== DG 18:2_20:1 ==

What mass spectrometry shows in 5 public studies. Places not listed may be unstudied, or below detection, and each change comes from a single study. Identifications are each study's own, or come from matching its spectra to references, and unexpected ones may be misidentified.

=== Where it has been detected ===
seed (Arabidopsis thaliana) — 1 study
seed (Coffea arabica) — 1 study
HEK293T cells (Homo sapiens) — 1 study
heart (Mus musculus) — 1 study
berry (Vitis vinifera) — 1 study